# Liver lipids in female mice with hepatocyte PGC-1α4 overexpression versus Alb-Cre controls on a MASLD diet

Female mice overexpressing PGC-1α4 in hepatocytes were compared with Alb-Cre littermate controls, all fed a high-fat, high-fructose, 2% cholesterol diet for 12 weeks from 5 weeks of age. PGC-1α4, a short glucagon-inducible isoform of the PGC-1α coactivator, enhances PPARγ activity and expression of the lipid droplet protein Fsp27/Cidec, promoting lipid uptake and triglyceride storage in hepatocytes. Liver lipids were profiled by untargeted reversed-phase LC-MS in positive mode.

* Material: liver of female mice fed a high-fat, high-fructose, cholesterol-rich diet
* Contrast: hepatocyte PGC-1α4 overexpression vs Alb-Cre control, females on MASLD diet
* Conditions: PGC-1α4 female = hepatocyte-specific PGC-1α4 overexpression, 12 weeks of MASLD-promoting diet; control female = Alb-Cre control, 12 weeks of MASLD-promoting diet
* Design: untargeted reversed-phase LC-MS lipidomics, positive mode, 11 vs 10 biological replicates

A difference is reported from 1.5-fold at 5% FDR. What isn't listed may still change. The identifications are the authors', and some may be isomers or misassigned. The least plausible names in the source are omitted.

Of 191 compounds tested, 49 were higher and 36 lower in “PGC-1α4 female” than in “control female”.

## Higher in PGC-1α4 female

| compound | fold change | same direction in |
| --- | --- | --- |
| PE 18:1_22:5 | 9.6× | 11/11 |
| Coenzyme Q10 | 7.3× | 11/11 |
| TG 48:5 | 6.6× | 11/11 |
| PC 38:6 | 5.4× | 9/11 |
| TG 14:0_16:1_18:2 | 5.1× | 11/11 |
| TG 50:5 | 4.8× | 11/11 |
| TG 16:1_16:1_17:1 | 4.4× | 11/11 |
| TG 14:1_16:1_18:2 | 4.3× | 11/11 |
| TG 12:0_16:1_18:1 | 4.1× | 11/11 |
| PE 16:0_20:5 | 4× | 10/11 |
| LPE 22:5 | 3.9× | 11/11 |
| TG 14:0_16:1_18:1 or TG 16:0_16:1_16:1 | 3.6× | 11/11 |
| TG 48:4 | 3.6× | 11/11 |
| PI 18:1_18:2 | 3.5× | 11/11 |
| TG 16:1_17:1_18:2 or TG 15:0_18:2_18:2 | 3.5× | 11/11 |
| DG 16:2_18:2 | 3.4× | 11/11 |
| TG 16:0_18:1_20:4 | 3.3× | 11/11 |
| TG 50:6 | 3.3× | 11/11 |
| PE 20:2_20:4 | 3.2× | 9/11 |
| TG 56:6 | 3.2× | 10/11 |
| PC 18:1_22:5 | 3.2× | 11/11 |
| TG 16:0_16:1_18:2 or TG 14:0_18:1_18:2 | 3.1× | 11/11 |
| TG 49:2 | 3× | 11/11 |
| TG 12:0_16:0_18:1 or TG 14:0_16:0_16:1 | 2.9× | 11/11 |
| TG 54:6 | 2.7× | 10/11 |
| TG 48:1 | 2.6× | 11/11 |
| TG 52:5 | 2.4× | 11/11 |
| TG 51:3 | 2.4× | 11/11 |
| TG 56:7 | 2.4× | 10/11 |
| Coenzyme Q9 | 2.3× | 11/11 |
| PC 20:2_20:4 | 2.3× | 11/11 |
| TG 15:0_16:0_18:1 | 2.2× | 10/11 |
| TG 49:1 | 2.1× | 10/11 |
| PS 16:0_22:6 | 2.1× | 11/11 |
| LPE 20:5 | 2× | 11/11 |
| PE 16:0_18:1 | 2× | 11/11 |
| TG 16:1_18:1_18:2 | 1.9× | 11/11 |
| DG 34:1 | 1.9× | 10/11 |
| TG 10:0_16:0_18:1 | 1.9× | 11/11 |
| PE 18:0_22:5 | 1.9× | 11/11 |
| TG 54:7 | 1.8× | 10/11 |
| TG 10:0_16:0_18:2 | 1.8× | 11/11 |
| PI 36:4 | 1.8× | 10/11 |
| LPC 22:4 | 1.8× | 11/11 |
| LPC 20:5 | 1.7× | 11/11 |
| LPC 22:5 | 1.7× | 11/11 |
| DG 34:2 | 1.7× | 11/11 |
| PE 34:2 | 1.5× | 10/11 |
| LPE 16:0 | 1.5× | 11/11 |

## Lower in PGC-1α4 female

| molecule | fold change | same direction in |
| --- | --- | --- |
| PC 16:1_22:6 | 4.2× | 11/11 |
| CAR 20:1 | 3.2× | 11/11 |
| PC 34:4 | 2.7× | 11/11 |
| PC 14:0_22:6 | 2.5× | 11/11 |
| PC 16:0_22:6 | 2.5× | 11/11 |
| LPS 20:4 | 2.5× | 11/11 |
| PC 20:4_22:6 | 2.3× | 11/11 |
| PC 18:2_20:4 | 2.3× | 11/11 |
| TG 52:3 | 2.3× | 10/11 |
| CAR 18:1 | 2.3× | 11/11 |
| PC 42:9 | 2.3× | 10/11 |
| PC 38:2 | 2.2× | 11/11 |
| CAR 18:0 | 2.1× | 11/11 |
| PS 18:1_20:4 | 2.1× | 11/11 |
| PC 37:6 | 2.1× | 11/11 |
| PC O-38:6 | 2× | 5/6 |
| PC 16:1_20:4 | 1.9× | 11/11 |
| PC 20:3_20:4 | 1.9× | 11/11 |
| CE 18:1 | 1.9× | 11/11 |
| PC 36:4 | 1.8× | 10/11 |
| PC 38:7 | 1.8× | 9/11 |
| PC 38:4 | 1.8× | 10/11 |
| PC 40:6 | 1.8× | 10/11 |
| PC 40:8 | 1.7× | 11/11 |
| PC 40:7 | 1.7× | 10/11 |
| DG 18:1_20:1 | 1.7× | 10/11 |
| DG 18:0_18:1 | 1.7× | 11/11 |
| PC 42:7 | 1.7× | 10/11 |
| PC 39:6 | 1.6× | 11/11 |
| PC 38:5 | 1.6× | 10/11 |
| PC 37:4 | 1.6× | 11/11 |
| LPC 22:6 | 1.6× | 11/11 |
| PI 38:4 | 1.6× | 10/11 |
| LPC 20:2 | 1.5× | 11/11 |
| PC 38:1 | 1.5× | 11/11 |
| PC 38:3 | 1.5× | 10/11 |

Most of the increases are triglycerides, many with shorter (12:0, 14:0, 16:1) or polyunsaturated chains, along with coenzymes Q9 and Q10 and several PE species carrying 22:5 or 20:5. The decreases are dominated by phosphatidylcholines with 22:6 or 20:4 chains and by long-chain acylcarnitines (CAR 18:0, 18:1, 20:1).